**Polar metabolites in serum from healthy adults (HILIC, negative ion mode)**

Serum was collected from healthy adults who served as controls in a study of multiple myeloma, a cancer of antibody-producing plasma cells. Small polar metabolites were extracted by protein precipitation with acetonitrile and methanol, then separated by hydrophilic interaction chromatography and detected by high-resolution mass spectrometry in negative ion mode.

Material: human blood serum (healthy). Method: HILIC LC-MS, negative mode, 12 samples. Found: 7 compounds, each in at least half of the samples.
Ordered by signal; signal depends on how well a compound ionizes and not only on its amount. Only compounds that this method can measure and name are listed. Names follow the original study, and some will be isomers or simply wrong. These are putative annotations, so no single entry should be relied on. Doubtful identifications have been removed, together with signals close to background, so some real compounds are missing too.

rank	compound
1	Indoxyl sulfate
2	3-Hydroxybutyric acid
3	Threonine
4	Phenylacetylglutamine
5	3-Aminoisobutyric acid
6	Gluconic acid
7	Indolelactic acid

Indoxyl sulfate and phenylacetylglutamine give strong signals, and both are made by the host from gut bacterial breakdown products of tryptophan and phenylalanine. The ketone body 3-hydroxybutyric acid is also prominent, and its level varies with fasting state. Ranking here follows signal intensity, which depends on how well each compound ionizes, so it does not give relative concentrations.